## 7-Methyluric acid

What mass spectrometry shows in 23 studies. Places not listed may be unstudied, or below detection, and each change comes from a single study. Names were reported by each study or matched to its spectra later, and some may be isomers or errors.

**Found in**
blood plasma (Homo sapiens) — 7 studies
blood serum (Homo sapiens) — 6 studies
feces (Homo sapiens) — 5 studies
urine (Homo sapiens) — 2 studies
colostrum (Homo sapiens) — 1 study
breast milk (Homo sapiens) — 1 study
meconium (Homo sapiens) — 1 study

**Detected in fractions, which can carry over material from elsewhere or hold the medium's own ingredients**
urine, extracellular vesicles (Homo sapiens) — 1 study

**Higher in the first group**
transplant recipients without GVHD (day 90) vs healthy sibling donors — human EDTA blood plasma from adults in HLA-identical sibling stem cell transplant pairs — 1.6-fold (n=30)